**Thr-Ser**

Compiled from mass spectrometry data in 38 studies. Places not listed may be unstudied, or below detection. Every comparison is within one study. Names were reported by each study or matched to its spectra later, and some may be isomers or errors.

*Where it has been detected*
feces (Mus musculus) [4 studies]
cecal contents (Gallus gallus) [2 studies]
feces (Homo sapiens) [2 studies]
colon contents (Mus musculus) [2 studies]
longissimus dorsi muscle (Ovis aries) [2 studies]
intestinal contents (Acrossocheilus fasciatus) [1 study]
salivary gland (Aedes aegypti) [1 study]
cultured cells (Chlorella) [1 study]
intestinal contents (Cyprinus carpio) [1 study]
larva (Danio rerio) [1 study]
brain (Eleutheronema tetradactylum) [1 study]
cecum (Gallus gallus) [1 study]
jejunal contents (Gallus gallus) [1 study]
vagina (Homo sapiens) [1 study]
HK-2 cells (Homo sapiens) [1 study]
diabetic foot ulcer (Homo sapiens with Staphylococcus aureus) [1 study]
AGS cells (Homo sapiens) [1 study]
saliva (Homo sapiens) [1 study]
colon (Macaca fascicularis) [1 study]
hepatocellular carcinoma (Mus musculus) [1 study]
tumor-associated macrophages (Mus musculus) [1 study]
liver (Mus musculus) [1 study]
colon (Mus musculus) [1 study]
colonic contents (Ovis aries) [1 study]

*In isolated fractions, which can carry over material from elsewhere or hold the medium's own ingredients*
cell suspension culture, soluble fraction (Arabidopsis thaliana) [1 study]
cultured cells, culture medium (Enterococcus faecium) [1 study]
cultured cells, outer membrane vesicles (Lactococcus lactis) [1 study]
cultured cells, culture medium (Limosilactobacillus fermentum) [1 study]
cultured cells, culture medium (Rhizopus microsporus) [1 study]
cultured cells, culture medium (Saccharomyces cerevisiae) [1 study]
cultured cells, extracellular vesicles (Shewanella oneidensis) [1 study]

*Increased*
feces of mice | high-fat diet vs control diet | 3.4× (n=3)